## PE 15:0_17:0

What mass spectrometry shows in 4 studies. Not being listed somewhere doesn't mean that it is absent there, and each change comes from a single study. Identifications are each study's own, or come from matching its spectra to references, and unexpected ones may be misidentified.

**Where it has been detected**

cultured cells (Bacteroides fragilis) — 1 study
saliva (Homo sapiens) — 1 study
colon contents (Mus musculus) — 1 study
colon contents (Mus musculus with Trichinella spiralis) — 1 study

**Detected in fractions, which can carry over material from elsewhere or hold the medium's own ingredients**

cultured cells, extracellular vesicles (Bacillus cereus) — 1 study

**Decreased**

Bacteroides fragilis P207 cells grown to late-log phase in supplemented brain heart infusion medium; clsB deletion vs wild type: 1.7-fold (n=3)
Bacteroides fragilis P207 cells grown to late-log phase in supplemented brain heart infusion medium; clsA clsB double deletion vs wild type: 2.3-fold (n=3)